**Cer 42:1;O2**

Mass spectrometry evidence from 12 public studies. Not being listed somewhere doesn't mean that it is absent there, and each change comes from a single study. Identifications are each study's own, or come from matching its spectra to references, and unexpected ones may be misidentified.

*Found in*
  blood serum (Homo sapiens); 2 studies
  blood plasma (Homo sapiens); 2 studies
  liver (Mus musculus); 2 studies
  breast milk (Homo sapiens); 1 study
  THP-1 macrophages (Homo sapiens); 1 study
  esophageal squamous cell carcinoma cells (Homo sapiens); 1 study
  blood plasma (Mus musculus); 1 study
  inguinal white adipose tissue (Mus musculus); 1 study
  C2C12 cells (Mus musculus); 1 study

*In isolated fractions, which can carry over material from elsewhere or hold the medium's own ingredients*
  blood plasma, very-low-density lipoproteins (Homo sapiens); 1 study